Metabolites in conditioned MRS medium from Lacticaseibacillus rhamnosus M2b cultures (HILIC, positive ion mode)

The cell-free culture medium of Lacticaseibacillus rhamnosus M2b was collected after 48 hours of anaerobic growth in MRS broth. MRS supplies nitrogen mainly as peptones and meat and yeast extracts, which are partly digested proteins. The spent medium therefore mixes broth components with products of bacterial metabolism.

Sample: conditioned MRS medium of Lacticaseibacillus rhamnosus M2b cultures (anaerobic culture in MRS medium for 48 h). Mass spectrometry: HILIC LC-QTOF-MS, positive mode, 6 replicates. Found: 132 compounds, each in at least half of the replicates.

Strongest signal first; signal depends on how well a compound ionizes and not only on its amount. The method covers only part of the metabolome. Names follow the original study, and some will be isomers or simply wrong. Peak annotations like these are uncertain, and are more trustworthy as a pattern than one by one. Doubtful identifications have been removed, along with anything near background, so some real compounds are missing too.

Leucine
Phenylalanine
Glu-Tyr
Valine
Pipecolic acid
Arginine
Cyclo(Ala-Pro)
Choline
Arg-Ala
Pro-His
Carnitine
Pro-Ile
Histidine
Cyclo(Phe-Pro)
Asp-Pro
Ala-His
Thiamine
Gln-Gly
Isoleucine
Cyclo(Leu-Pro)
Pyridoxine
Lysine
Betaine
Asp-Leu
GABA
Pro-Leu
Phenethylamine
Glu-Gly
Proline
Phe-Asp
Adenine
Val-Pro
Lys-Phe
Asp-Phe
Indole
Pro-Val
Lys-Tyr
Lys-Ser
Pyroglutamic acid
Ornithine
Phosphocholine
Pro-Hyp
Spermidine
Pro-Ala
Phe-Leu
Pro-Gln
Cyclo(Pro-Val)
Biotin
Guanosine
Tyr-Asn
Ile-Glu
Lys-Asn
Cytosine
Ile-Lys
Pro-Asn
Cadaverine
Leu-Asp
Cyclo(Pro-Pro)
Thymine
Ser-Phe
Nicotinamide
5'-Methylthioadenosine
His-Leu
Phe-Lys
Pro-Thr
Lys-Ala
His-Tyr
Gln-Phe
5-Aminopentanoic acid
2-Aminobutyric acid
Leu-Glu
Lys-Val
Lys-Trp
Tyr-Phe
Pro-Phe
Thr-Arg
Gly-His
Trp-His
Urocanic acid
Ser-Pro
Putrescine
Pro-Asp
Phe-Pro
Ile-Ser
Methionine
Lys-Met
Ile-Gln
Ile-Asn
Gly-Ser
Pro-Trp
His-Val
Ile-Asp
Glu-Arg
Gly-Tyr
Tyr-Ser
Tyramine
Phe-Ala
Phe-Phe
Ala-Tyr
Leu-Val
Ser-Lys
Ala-Phe
Dimethylglycine
Gly-Ile
Tyr-Tyr
Ile-Met
Leu-Ala
Met-Gln
Ala-Gly
Tyr-Leu
Glu-Ser
Ile-Ile
Imidazolepropionic acid
Ribose 5-phosphate
His-Ile
Glucosamine
Trp-Glu
Phe-Val
Indole-3-acetic acid
Met-Leu
Thr-Phe
Trp-Ile
Thr-Tyr
Asn-Met
Trp-Val
Ile-Leu
Leu-Leu
Val-Phe
Ser-Glu
Phe-Asn
Urea
LPC 16:0

Free leucine, phenylalanine and valine are among the most intense signals, along with many linear dipeptides and cyclic dipeptides such as cyclo(Phe-Pro) and cyclo(Leu-Pro), which is consistent with a peptone-based medium. Cyclic dipeptides are known lactic acid bacterial products but can also come from the peptone itself. Dipeptide sequences assigned from mass alone may confuse isomers, such as Leu and Ile or reversed residue order.